Time course of plasma and bone marrow lipids and acylcarnitines in rhesus macaques infected with Plasmodium knowlesi

Rhesus macaques were inoculated with Plasmodium knowlesi sporozoites. Blood plasma and bone marrow aspirate plasma were then sampled at five scheduled time points and immediately before necropsy. Necropsies were scheduled at the log phase or at peak parasitaemia. Because the same animals were followed, the time points are repeated measures, and lipids and carnitines were quantified with a targeted flow-injection tandem mass spectrometry kit.

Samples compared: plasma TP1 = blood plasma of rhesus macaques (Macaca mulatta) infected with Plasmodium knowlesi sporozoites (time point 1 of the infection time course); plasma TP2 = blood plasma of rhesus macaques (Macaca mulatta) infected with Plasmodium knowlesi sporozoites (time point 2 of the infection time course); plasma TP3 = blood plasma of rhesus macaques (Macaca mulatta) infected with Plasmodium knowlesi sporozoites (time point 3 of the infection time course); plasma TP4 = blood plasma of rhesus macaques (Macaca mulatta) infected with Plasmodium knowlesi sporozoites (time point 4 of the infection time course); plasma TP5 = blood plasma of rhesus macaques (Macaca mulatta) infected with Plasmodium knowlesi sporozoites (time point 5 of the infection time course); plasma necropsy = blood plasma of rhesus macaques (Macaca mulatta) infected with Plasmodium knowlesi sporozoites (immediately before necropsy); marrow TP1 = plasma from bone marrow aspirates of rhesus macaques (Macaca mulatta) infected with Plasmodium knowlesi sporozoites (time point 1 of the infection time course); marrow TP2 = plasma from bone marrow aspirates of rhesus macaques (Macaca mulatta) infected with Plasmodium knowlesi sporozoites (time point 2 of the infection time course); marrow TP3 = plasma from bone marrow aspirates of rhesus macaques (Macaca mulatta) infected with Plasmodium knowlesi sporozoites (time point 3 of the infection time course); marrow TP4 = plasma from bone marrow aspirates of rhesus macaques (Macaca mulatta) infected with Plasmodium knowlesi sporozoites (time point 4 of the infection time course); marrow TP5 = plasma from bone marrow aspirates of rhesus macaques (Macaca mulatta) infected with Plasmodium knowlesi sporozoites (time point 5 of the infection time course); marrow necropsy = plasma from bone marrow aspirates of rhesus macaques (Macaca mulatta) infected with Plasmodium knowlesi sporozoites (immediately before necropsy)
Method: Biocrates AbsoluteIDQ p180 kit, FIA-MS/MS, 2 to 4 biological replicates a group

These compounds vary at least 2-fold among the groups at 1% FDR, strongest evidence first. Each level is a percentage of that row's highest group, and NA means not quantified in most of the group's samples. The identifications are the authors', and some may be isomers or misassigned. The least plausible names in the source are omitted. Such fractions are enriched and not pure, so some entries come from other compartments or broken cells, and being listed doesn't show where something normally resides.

molecule	plasma TP1	plasma TP2	plasma TP3	plasma TP4	plasma TP5	plasma necropsy	marrow TP1	marrow TP2	marrow TP3	marrow TP4	marrow TP5	marrow necropsy
LPC 18:2	91	100	98	50	41	15	70	81	77	22	37	18
LPC 17:0	94	96	100	73	38	12	77	84	86	43	35	16
LPC 18:1	84	91	100	53	35	16	66	80	83	35	30	19
LPC 20:3	93	100	99	58	30	22	57	66	62	17	29	23
LPC 16:0	100	84	95	71	44	19	78	71	76	41	37	20
LPC 20:4	97	89	100	60	48	31	54	54	70	31	34	23
CAR 3:0;O2 or CAR 4:0;O	30	26	23	23	30	100	28	28	25	23	28	66
LPC 16:1	98	100	88	70	33	25	76	89	68	42	27	25
Carnitine	66	43	39	39	67	100	68	47	40	32	64	97
PC 32:0	45	44	42	43	45	98	49	48	44	38	45	100
LPC 26:0	50	56	32	51	43	39	88	89	100	74	40	70
CAR 3:0	49	46	31	33	75	76	56	54	39	31	78	100
CAR 2:0	84	82	59	43	48	78	100	90	64	39	50	98
LPC 24:0	61	58	45	58	48	41	83	80	100	69	46	55
CAR 5:0	56	47	47	56	79	78	58	60	57	47	73	100

Most lysophosphatidylcholines stay high through the third time point, then fall at later points in both blood and marrow, reaching their lowest levels before necropsy. Free carnitine, CAR 3:0 and CAR 3:0;O2 (or CAR 4:0;O) are highest before necropsy in both compartments. The fifth time point comes from only two animals, and necropsy samples were taken at differing stages of infection.